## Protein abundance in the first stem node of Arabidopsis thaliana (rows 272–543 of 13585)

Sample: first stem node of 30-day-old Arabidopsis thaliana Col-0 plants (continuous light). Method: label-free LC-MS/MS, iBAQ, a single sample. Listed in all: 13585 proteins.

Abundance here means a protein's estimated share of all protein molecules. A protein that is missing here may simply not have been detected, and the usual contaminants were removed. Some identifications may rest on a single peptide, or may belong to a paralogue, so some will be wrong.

PSAN (Photosystem I reaction center subunit N, chloroplastic): 0.074%; At1g21440 (At1g21440): 0.073%; BGLU44 (Beta-glucosidase 44): 0.073%; At3g47520 (Malate dehydrogenase, chloroplastic): 0.073%; RPL21A (Large ribosomal subunit protein eL21z/eL21y): 0.073%; At3g12390 (Nascent polypeptide-associated complex subunit alpha-like protein 1): 0.073%; MTHFR2 (Methylenetetrahydrofolate reductase (NADH) 2): 0.073%; RTNLB1 (Reticulon-like protein B1): 0.072%; ACO3 (Aconitate hydratase 3, mitochondrial): 0.072%; NIT1 (Nitrilase 1): 0.072%; TRXM2 (Thioredoxin M2, chloroplastic): 0.072%; RPL10C (Large ribosomal subunit protein uL16x): 0.072%; FLA7 (Fasciclin-like arabinogalactan protein 7): 0.072%; CRT2 (Calreticulin-2): 0.071%.
TIL (Temperature-induced lipocalin-1): 0.071%; RBG7 (Glycine-rich RNA-binding protein 7): 0.071%; RPS3B (Small ribosomal subunit protein uS3y): 0.07%; At3g17020 (AT3g17020/K14A17_14): 0.07%; GSTU13 (Glutathione S-transferase U13): 0.07%; At2g47710 (Adenine nucleotide alpha hydrolases-like superfamily protein): 0.07%; RPS26B (Small ribosomal subunit protein eS26z): 0.07%; P23-1 (Co-chaperone protein p23-1): 0.069%; psbE (Cytochrome b559 subunit alpha): 0.069%; At2g20420 (Succinate--CoA ligase [ADP-forming] subunit beta, mitochondrial): 0.068%; PRXIIE (Peroxiredoxin-2E, chloroplastic): 0.068%; RPP3B (Large ribosomal subunit protein P3y): 0.067%; At1g49750 (At1g49750): 0.067%; SIR (Assimilatory sulfite reductase (ferredoxin), chloroplastic): 0.067%.
RPS3AB (Small ribosomal subunit protein eS1y): 0.067%; DGR2 (Protein DUF642 L-GALACTONO-1,4-LACTONE-RESPONSIVE GENE 2): 0.066%; 4CL1 (4-coumarate--CoA ligase 1): 0.066%; FKBP12 (Peptidyl-prolyl cis-trans isomerase FKBP12): 0.066%; At1g22410 (Phospho-2-dehydro-3-deoxyheptonate aldolase): 0.065%; PGDH1 (D-3-phosphoglycerate dehydrogenase 1, chloroplastic): 0.065%; At3g20820 (Leucine-rich repeat-containing N-terminal plant-type domain-containing protein): 0.065%; CFBP1 (Fructose-1,6-bisphosphatase 1, chloroplastic): 0.065%; GAMMACA2 (Gamma carbonic anhydrase 2, mitochondrial): 0.065%; CHC2 (Clathrin heavy chain 2): 0.065%; RPI3 (Probable ribose-5-phosphate isomerase 3, chloroplastic): 0.065%; At1g22480 ((thale cress) hypothetical protein): 0.065%; RPS16A (Small ribosomal subunit protein uS9z): 0.064%; ACLB-2 (ATP-citrate synthase beta chain protein 2): 0.064%.
EIF4A1 (Eukaryotic initiation factor 4A-1): 0.063%; HSP70-6 (Heat shock 70 kDa protein 6, chloroplastic): 0.063%; PDH2 (Pyruvate dehydrogenase E1 component subunit beta-1, mitochondrial): 0.063%; RPE (Ribulose-5-phosphate-3-epimerase, chloroplastic): 0.063%; DJ1A (Protein DJ-1 homolog A): 0.063%; CYP20-1 (Peptidyl-prolyl cis-trans isomerase CYP20-1): 0.063%; At2g10940 (At2g10940/F15K19.1): 0.062%; RPL34C (Large ribosomal subunit protein eL34x): 0.062%; PSBO2 (Oxygen-evolving enhancer protein 1-2, chloroplastic): 0.062%; CDC48A (Cell division control protein 48 homolog A): 0.062%; GLP4 (Germin-like protein subfamily 2 member 1): 0.061%; LHCB4.1 (Chlorophyll a-b binding protein CP29.1, chloroplastic): 0.061%; RPS7C (Small ribosomal subunit protein eS7x): 0.061%; UGE1 (Bifunctional UDP-glucose 4-epimerase and UDP-xylose 4-epimerase 1): 0.06%.
atpF (ATP synthase subunit b, chloroplastic): 0.06%; MPPbeta (Probable mitochondrial-processing peptidase subunit beta, mitochondrial): 0.06%; IIL1 (3-isopropylmalate dehydratase large subunit, chloroplastic): 0.06%; ASP5 (Aspartate aminotransferase, chloroplastic): 0.059%; GLN1-2 (Glutamine synthetase cytosolic isozyme 1-2): 0.059%; At3g47070 (Uncharacterized protein At3g47070): 0.059%; PDIL1-1 (Protein disulfide isomerase-like 1-1): 0.059%; FBA3 (Fructose-bisphosphate aldolase 3, chloroplastic): 0.059%; HSP90-7 (Endoplasmin homolog): 0.059%; ASP2 (Aspartate aminotransferase, cytoplasmic isozyme 1): 0.058%; UGP1 (UTP--glucose-1-phosphate uridylyltransferase 1): 0.058%; AT3G44100: 0.058%; LRX4 (Leucine-rich repeat extensin-like protein 4): 0.058%; TRX5 (Thioredoxin H5): 0.058%.
PRXIIF (Peroxiredoxin-2F, mitochondrial): 0.058%; IDH1 (Isocitrate dehydrogenase [NAD] regulatory subunit 1, mitochondrial): 0.058%; At4g30010 (AT4g30010/F6G3_40): 0.058%; At5g47030 (ATP synthase subunit delta', mitochondrial): 0.058%; KAS1 (3-oxoacyl-[acyl-carrier-protein] synthase I, chloroplastic): 0.057%; NTF2B (Nuclear transport factor 2B): 0.057%; LRX3 (Leucine-rich repeat extensin-like protein 3): 0.057%; PAP26 (Bifunctional purple acid phosphatase 26): 0.057%; RPS18A (Small ribosomal subunit protein uS13z/uS13y/uS13x): 0.056%; CLPC1 (Chaperone protein ClpC1, chloroplastic): 0.056%; EMB1144 (Chorismate synthase, chloroplastic): 0.056%; RPL7B (Large ribosomal subunit protein uL30y): 0.056%; CAS (Calcium sensing receptor, chloroplastic): 0.056%; RPS25B (Small ribosomal subunit protein eS25y): 0.056%.
At2g28790 (Pathogenesis-related thaumatin superfamily protein): 0.055%; PATL3 (Patellin-3): 0.055%; RPL35A (Large ribosomal subunit protein uL29z): 0.055%; AHA1 (ATPase 1, plasma membrane-type): 0.055%; RPL27B (Large ribosomal subunit protein eL27y): 0.054%; PSAK (Photosystem I reaction center subunit psaK, chloroplastic): 0.054%; PDIL2-1 (Protein disulfide-isomerase like 2-1): 0.054%; FLA12 (Fasciclin-like arabinogalactan protein 12): 0.054%; GLY3 (Persulfide dioxygenase ETHE1 homolog, mitochondrial): 0.054%; AGT1 (Serine--glyoxylate aminotransferase): 0.054%; SFGH (S-formylglutathione hydrolase): 0.054%; CPN60A1 (Chaperonin 60 subunit alpha 1, chloroplastic): 0.053%; GRF10 (14-3-3-like protein GF14 epsilon): 0.053%; FTSH2 (ATP-dependent zinc metalloprotease FTSH 2, chloroplastic): 0.053%.
GLU1 (Ferredoxin-dependent glutamate synthase 1, chloroplastic/mitochondrial): 0.053%; CBR1 (NADH--cytochrome b5 reductase 1): 0.053%; At3g52300 (ATP synthase subunit d, mitochondrial): 0.053%; PAB1 (Proteasome subunit alpha type-2-A): 0.052%; ALDH2B4 (Aldehyde dehydrogenase family 2 member B4, mitochondrial): 0.052%; THI1 (Thiamine thiazole synthase, chloroplastic): 0.051%; TUBB5 (Tubulin beta-5 chain): 0.051%; RPL8A (Large ribosomal subunit protein uL2z): 0.051%; AOC4 (Allene oxide cyclase 4, chloroplastic): 0.051%; SSU3 (3-isopropylmalate dehydratase small subunit 3): 0.051%; PIP1-5 (Probable aquaporin PIP1-5): 0.051%; TED6 (Protein TRACHEARY ELEMENT DIFFERENTIATION-RELATED 6): 0.051%; BTF3 (Basic transcription factor 3): 0.051%; PATL2 (Patellin-2): 0.051%.
At5g13850 (Nascent polypeptide-associated complex subunit alpha-like protein 3): 0.051%; At5g19140 ((thale cress) hypothetical protein): 0.051%; At5g20950 (Beta-D-glucan exohydrolase-like protein): 0.051%; PER42 (Peroxidase 42): 0.05%; CBR2 (NADH-cytochrome b5 reductase-like protein): 0.05%; CSP41A (Chloroplast stem-loop binding protein of 41 kDa a, chloroplastic): 0.05%; CML13 (Probable calcium-binding protein CML13): 0.05%; PPA6 (Soluble inorganic pyrophosphatase 6, chloroplastic): 0.05%; At3g15360 (Thioredoxin M4, chloroplastic): 0.05%; PBA1 (Proteasome subunit beta type-6): 0.05%; CYP83A1 (Cytochrome P450 83A1): 0.049%; PGM2 (Probable 2,3-bisphosphoglycerate-independent phosphoglycerate mutase 2): 0.049%; ATX1 (Copper transport protein ATX1): 0.049%; RPS15A (Small ribosomal subunit protein uS19u): 0.049%.
ASP1 (Aspartate aminotransferase, mitochondrial): 0.049%; MDAR2 (Monodehydroascorbate reductase 2): 0.049%; BCA1 (Beta carbonic anhydrase 1, chloroplastic): 0.049%; HSP70-14 (Heat shock 70 kDa protein 14): 0.049%; At5g19440 (NAD-dependent epimerase/dehydratase domain-containing protein): 0.048%; FTSH1 (ATP-dependent zinc metalloprotease FTSH 1, chloroplastic): 0.048%; FLA13 (Fasciclin-like arabinogalactan protein 13): 0.048%; At3g54400 (Peptidase A1 domain-containing protein): 0.048%; ACO1 (Aconitate hydratase 1): 0.048%; CPN60B1 (Chaperonin 60 subunit beta 1, chloroplastic): 0.048%; At4g02580 (NADH dehydrogenase [ubiquinone] flavoprotein 2, mitochondrial): 0.047%; RPS11C (Small ribosomal subunit protein uS17x): 0.047%; ALDH11A3 (NADP-dependent glyceraldehyde-3-phosphate dehydrogenase): 0.047%; COX6B-1 (Cytochrome c oxidase subunit 6b-1): 0.047%.
At1g76160 (Pectinesterase, putative): 0.047%; CNX1 (Calnexin homolog 1): 0.047%; E1 ALPHA (Pyruvate dehydrogenase E1 component subunit alpha-1, mitochondrial): 0.047%; LHCA4 (Chlorophyll a-b binding protein 4, chloroplastic): 0.047%; TPT (Triose phosphate/phosphate translocator TPT, chloroplastic): 0.047%; FOLD2 (Bifunctional protein FolD 2): 0.047%; RPL37AC (Large ribosomal subunit protein eL43y): 0.046%; ATPC1 (ATP synthase gamma chain 1, chloroplastic): 0.046%; CPN10 (10 kDa chaperonin, mitochondrial): 0.046%; RPS5A (Small ribosomal subunit protein uS7z): 0.046%; AT5G13420: 0.046%; RGP2 (UDP-arabinopyranose mutase 2): 0.046%; PDC2 (Pyruvate decarboxylase 2): 0.045%; At5g08530 (NADH dehydrogenase [ubiquinone] flavoprotein 1, mitochondrial): 0.045%.
GLN1-1 (Glutamine synthetase cytosolic isozyme 1-1): 0.045%; XERO2 (Dehydrin Xero 2): 0.045%; RPL19A (Large ribosomal subunit protein eL19x): 0.045%; GDI2 (Guanosine nucleotide diphosphate dissociation inhibitor 2): 0.045%; GSTU19 (Glutathione S-transferase U19): 0.045%; At4g16260 (Probable glucan endo-1,3-beta-glucosidase At4g16260): 0.045%; RPS24A (Small ribosomal subunit protein eS24z): 0.045%; At2g21620 ((thale cress) hypothetical protein): 0.044%; EBP1 (ERBB-3 BINDING PROTEIN 1): 0.044%; At1g15320 (Seed dormancy control protein): 0.044%; COR47 (Dehydrin COR47): 0.044%; At1g09640 (Probable elongation factor 1-gamma 1): 0.044%; RPL22B (Large ribosomal subunit protein eL22z): 0.044%; SOT18 (Cytosolic sulfotransferase 18): 0.044%.
MAM1 (Methylthioalkylmalate synthase 1, chloroplastic): 0.044%; SPR1 (Protein SPIRAL1): 0.044%; MLP43 (MLP-like protein 43): 0.044%; ADK2 (Adenosine kinase 2): 0.043%; At3g08030 (Uncharacterized protein At3g08030): 0.043%; At1g60710 (Probable aldo-keto reductase 4): 0.043%; GDH2 (Glutamate dehydrogenase 2): 0.043%; STR4 (Rhodanese-like domain-containing protein 4, chloroplastic): 0.043%; GGP1 (Gamma-glutamyl peptidase 1): 0.043%; PSAG (Photosystem I reaction center subunit V, chloroplastic): 0.043%; ATJ3 (Chaperone protein dnaJ 3): 0.043%; CLH1 (Chlorophyllase-1): 0.043%; AMC4 (Metacaspase-4): 0.043%; RPL34B (Large ribosomal subunit protein eL34y): 0.043%.
RPS30A (Small ribosomal subunit protein eS30z/eS30y/eS30x): 0.043%; RPS14A (Small ribosomal subunit protein uS11z): 0.043%; LFNR2 (Ferredoxin--NADP reductase, leaf isozyme 2, chloroplastic): 0.043%; RPL12B (Large ribosomal subunit protein uL11y): 0.043%; YMF19 (ATP synthase protein YMF19): 0.043%; At1g75040 (Pathogenesis-related protein 5): 0.042%; RPS27B (Small ribosomal subunit protein eS27y): 0.042%; At2g21870 (Probable ATP synthase 24 kDa subunit, mitochondrial): 0.042%; RPS28A (Small ribosomal subunit protein eS28z/eS28y): 0.042%; IDH5 (Isocitrate dehydrogenase [NAD] catalytic subunit 5, mitochondrial): 0.042%; AT4G12290: 0.042%; CRT1 (Calreticulin-1): 0.042%; At1g52740 (Probable histone H2A variant 3): 0.042%; At4g24830 (Argininosuccinate synthase, chloroplastic): 0.042%.
SAR1A (Small COPII coat GTPase SAR1A): 0.042%; ACO2 (1-aminocyclopropane-1-carboxylate oxidase 2): 0.041%; VSP1 (Vegetative storage protein 1): 0.041%; At5g05010 (Coatomer subunit delta): 0.041%; FBA1 (Fructose-bisphosphate aldolase 1, chloroplastic): 0.041%; MOD1 (Enoyl-[acyl-carrier-protein] reductase [NADH], chloroplastic): 0.041%; At5g13450 (ATP synthase subunit O, mitochondrial): 0.041%; UMK3 (UMP-CMP kinase 3): 0.041%; ATPC (ATP synthase subunit gamma, mitochondrial): 0.041%; HS1 (Stress-response A/B barrel domain-containing protein HS1): 0.041%; PED1 (3-ketoacyl-CoA thiolase 2, peroxisomal): 0.041%; BTR1 (Protein BTR1): 0.041%; At5g11200 (RNA helicase): 0.041%; PME35 (Probable pectinesterase/pectinesterase inhibitor 35): 0.04%.
RPL38A (Large ribosomal subunit protein eL38z/eL38y): 0.04%; At5g08300 (Succinate--CoA ligase [ADP-forming] subunit alpha-1, mitochondrial): 0.04%; ALAAT1 (Alanine aminotransferase 1, mitochondrial): 0.04%; RPS19A (Small ribosomal subunit protein eS19z): 0.04%; At4g31480 (Coatomer subunit beta-1): 0.04%; TIF3I1 (Eukaryotic translation initiation factor 3 subunit I): 0.04%; At5g52840 (Probable NADH dehydrogenase [ubiquinone] 1 alpha subcomplex subunit 5, mitochondrial): 0.04%; AT3G53990: 0.04%; GSH1 (Glutamate--cysteine ligase, chloroplastic): 0.04%; APA1 (Aspartic proteinase A1): 0.04%; At3g58610 (Ketol-acid reductoisomerase, chloroplastic): 0.04%; At2g37660 (Uncharacterized protein At2g37660, chloroplastic): 0.04%; GDI1 (Guanosine nucleotide diphosphate dissociation inhibitor 1): 0.04%; At2g21250 (NAD(P)-linked oxidoreductase superfamily protein): 0.04%.
SDH6 (Succinate dehydrogenase subunit 6, mitochondrial): 0.04%; PAG1 (Proteasome subunit alpha type-3): 0.04%; ENODL15 (Early nodulin-like protein 15): 0.039%; MPA1 (Puromycin-sensitive aminopeptidase): 0.039%; CPN60 (Chaperonin CPN60, mitochondrial): 0.039%; RTNLB2 (Reticulon-like protein B2): 0.039%; At2g45180 (At2g45180): 0.039%; XYL1 (Alpha-xylosidase 1): 0.039%; VHA-C (V-type proton ATPase subunit C): 0.039%; RPT6A (26S proteasome regulatory subunit 8 homolog A): 0.039%; SBT1.8 (Subtilisin-like protease SBT1.8): 0.039%; HEL (Hevein-like preproprotein): 0.038%; PTAC16 (Protein PLASTID TRANSCRIPTIONALLY ACTIVE 16, chloroplastic): 0.038%; At1g17620 ((thale cress) hypothetical protein): 0.038%.
OASB (Cysteine synthase, chloroplastic/chromoplastic): 0.038%; ALDH10A8 (Aminoaldehyde dehydrogenase ALDH10A8, chloroplastic): 0.038%; YchF1 (Obg-like ATPase 1): 0.038%; NRS/ER (Bifunctional dTDP-4-dehydrorhamnose 3,5-epimerase/dTDP-4-dehydrorhamnose reductase): 0.038%; DAP (LL-diaminopimelate aminotransferase, chloroplastic): 0.038%; HPR (Glycerate dehydrogenase HPR, peroxisomal): 0.038%; At3g63540 (Thylakoid lumenal 19 kDa protein, chloroplastic): 0.038%; EMB1467 (NADH dehydrogenase [ubiquinone] iron-sulfur protein 1, mitochondrial): 0.038%; petB (Cytochrome b6): 0.038%; PER32 (Peroxidase 32): 0.038%; GLDP2 (Glycine dehydrogenase (decarboxylating) 2, mitochondrial): 0.038%; At1g03680 (Thioredoxin M1, chloroplastic): 0.037%; At2g45300 (3-phosphoshikimate 1-carboxyvinyltransferase, chloroplastic): 0.037%; NAP1;2 (Nucleosome assembly protein 1;2): 0.037%.
At2g44790 (Uclacyanin-2): 0.037%; UGT74B1 (UDP-glycosyltransferase 74B1): 0.037%; AT3G52500: 0.037%; FKBP16-3 (Peptidyl-prolyl cis-trans isomerase FKBP16-3, chloroplastic): 0.037%; CYTB5-E (Cytochrome b5 isoform E): 0.037%; BOU (Mitochondrial carnitine/acylcarnitine carrier-like protein): 0.037%; RPS27D (Small ribosomal subunit protein eS27w): 0.037%; At3g16530 (Lectin-like protein At3g16530): 0.037%; OEP161 (Outer envelope pore protein 16-1, chloroplastic): 0.037%; ATPD (ATP synthase subunit delta, chloroplastic): 0.037%; At1g13570 (F-box/FBD/LRR-repeat protein At1g13570): 0.037%; MSR1 (Protein MANNAN SYNTHESIS-RELATED 1): 0.037%; At1g80170 (Probable polygalacturonase At1g80170): 0.037%; RPL6A (Large ribosomal subunit protein eL6z): 0.037%.
POP2 (Gamma-aminobutyrate transaminase POP2, mitochondrial): 0.037%; petD (Cytochrome b6-f complex subunit 4): 0.036%; UCR1-1 (Cytochrome b-c1 complex subunit Rieske-1, mitochondrial): 0.036%; NTF2A (Nuclear transport factor 2A): 0.036%; RPL10AA (Large ribosomal subunit protein uL1z): 0.036%; UGP2 (UTP--glucose-1-phosphate uridylyltransferase 2): 0.036%.